TG 18:0_38:6

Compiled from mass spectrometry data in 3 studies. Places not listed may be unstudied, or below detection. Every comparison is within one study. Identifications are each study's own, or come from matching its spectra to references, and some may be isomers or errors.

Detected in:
* blood serum (Homo sapiens): 1 study
* blood plasma (Homo sapiens): 1 study
* breast cancer cell lines (Homo sapiens): 1 study

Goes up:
* acute COVID-19 (at hospital admission) vs healthy controls [EDTA blood plasma of adults]: 1.7-fold (n=28)